Title: Polar metabolites and lipids in control mouse liver (HILIC positive-ion LC-MS)

Livers came from male C57BL/6J mice given saline by gavage for ten days and then an intraperitoneal injection of olive oil. They served as the uninjured controls in a carbon tetrachloride liver injury study. Extracts were analysed by hydrophilic-interaction chromatography with positive-mode electrospray mass spectrometry.

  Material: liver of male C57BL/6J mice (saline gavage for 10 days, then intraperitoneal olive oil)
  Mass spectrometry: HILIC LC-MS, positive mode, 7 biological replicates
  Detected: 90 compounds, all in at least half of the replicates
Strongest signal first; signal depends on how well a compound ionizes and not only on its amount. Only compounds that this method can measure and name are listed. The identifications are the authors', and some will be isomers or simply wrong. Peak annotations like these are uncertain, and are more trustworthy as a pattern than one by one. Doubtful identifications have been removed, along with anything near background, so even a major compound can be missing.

1. Hypoxanthine
2. Carnitine
3. PC 16:0_18:2
4. Choline
5. LPC 16:0
6. PC 16:0_22:6
7. LPC 18:0
8. LPC 18:2
9. Betaine
10. Phenylalanine
11. Nicotinamide
12. Leucine
13. GABA
14. Creatine
15. PC 18:1_18:1
16. N-Acetylgalactosamine
17. Glycerophosphocholine
18. Tyrosine
19. Lysine
20. N6,N6,N6-Trimethyllysine
21. Thiamine
22. LPE 16:0
23. Methionine
24. Adenosine
25. Proline
26. 5-Aminovaleric acid betaine
27. Glutamine
28. SM 34:1;O2
29. Ornithine
30. Glutathione disulfide
31. Threonine
32. PC 18:0_20:4
33. PE 16:0_22:6
34. Adenine
35. EPA
36. LPC O-16:0
37. beta-Alanine
38. LPC 17:0
39. 4-Guanidinobutanoic acid
40. PE 16:0_18:2
41. MG 18:2
42. 1-Methyladenosine
43. Isobutyrylcarnitine
44. Kynurenine
45. Riboflavin
46. 2-Aminoadipic acid
47. LPC 14:0
48. CAR 18:2
49. Ergothioneine
50. 3-Methylhistidine
51. Saccharopine
52. CAR 2:0
53. Histidine
54. Citrulline
55. Methionine sulfoxide
56. PC P-18:0/22:6
57. CAR 16:0
58. 1-Methylhistidine
59. 5'-Methylthioadenosine
60. Arg-Glu
61. CAR 18:1
62. Pro-Hyp
63. PC 14:0_16:0
64. Leu-Pro
65. PS 18:0_20:4
66. NAD+
67. S-Adenosylhomocysteine
68. MG 16:0
69. PS 18:0_22:6
70. SM 18:1;O2/18:0
71. Trimethylamine N-oxide
72. Anserine
73. Carnosine
74. Leu-Val
75. Glycerophosphoethanolamine
76. SM 18:1;O2/24:1
77. CDP-choline
78. Cer 18:0;O2/18:0
79. Leu-Asn
80. PI 18:0_20:4
81. AMP
82. Deoxycytidine
83. Lys-Val
84. ATP
85. Argininosuccinic acid
86. Ile-His
87. Cystathionine
88. CAR 14:0
89. FMN
90. Leu-Gln

Hypoxanthine ranks first, followed by carnitine, choline, phosphatidylcholines and lysophosphatidylcholines. Betaine, creatine and glycerophosphocholine are also prominent, which fits the liver's central role in choline and one-carbon metabolism.